**Metabolites detected in whole brain of mice on a normal diet (negative ion mode)**

Whole brains were taken from mice fed a standard chow diet and profiled by untargeted liquid chromatography–mass spectrometry with negative electrospray ionization. These animals were the normal-diet controls in a study of how high-fat feeding, which disturbs the gut flora, relates to the gut bacterial metabolite deaminotyrosine and chronic inflammatory pain. Negative mode favours acidic molecules such as phosphorylated sugars, organic acids and ethanolamine phospholipids.

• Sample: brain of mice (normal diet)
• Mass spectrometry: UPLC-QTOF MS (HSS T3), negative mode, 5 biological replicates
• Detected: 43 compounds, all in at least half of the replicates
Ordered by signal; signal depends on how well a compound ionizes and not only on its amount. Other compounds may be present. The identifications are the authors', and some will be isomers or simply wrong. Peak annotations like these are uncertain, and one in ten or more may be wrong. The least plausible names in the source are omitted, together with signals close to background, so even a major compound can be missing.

| Rank | Molecule |
| --- | --- |
| 1 | LPE 18:1 |
| 2 | LPE 20:4 |
| 3 | Citric acid |
| 4 | Fructose 1,6-bisphosphate |
| 5 | PE 16:0_22:6 |
| 6 | Taurine |
| 7 | LPE 18:0 |
| 8 | Ascorbic acid |
| 9 | PE 18:0_22:6 |
| 10 | LPE 22:4 |
| 11 | N-Acetylaspartic acid |
| 12 | FAD |
| 13 | Ribose 5-phosphate |
| 14 | LPE 20:1 |
| 15 | Malic acid |
| 16 | Lactic acid |
| 17 | PE P-18:0/22:6 |
| 18 | Glycerol 1-phosphate |
| 19 | Xanthine |
| 20 | UDP-N-acetylglucosamine |
| 21 | UDP-glucose |
| 22 | Uridine |
| 23 | Cysteine-glutathione disulfide |
| 24 | Sedoheptulose 7-phosphate |
| 25 | PE 18:1_18:1 |
| 26 | Glycerophosphoinositol |
| 27 | PE P-16:0/20:4 |
| 28 | Homocarnosine |
| 29 | myo-Inositol |
| 30 | PE 18:0_20:4 |
| 31 | GMP |
| 32 | LPC O-16:0 |
| 33 | Adenylosuccinic acid |
| 34 | IMP |
| 35 | Glu-Leu |
| 36 | PS 18:0_20:4 |
| 37 | LPE 22:5 |
| 38 | ADP-ribose |
| 39 | Xanthosine |
| 40 | S-Adenosylhomocysteine |
| 41 | Aconitic acid |
| 42 | NADP+ |
| 43 | 2-Oxoglutaric acid |

Lysophosphatidylethanolamines (18:1, 20:4) lead the list, and PE species carrying docosahexaenoic acid (22:6) are prominent. Nervous-tissue metabolites such as N-acetylaspartic acid, taurine and homocarnosine are detected, along with glycolytic and citric acid cycle intermediates. Signal strength depends on how well each compound ionizes, so ranks are not a direct measure of relative amounts.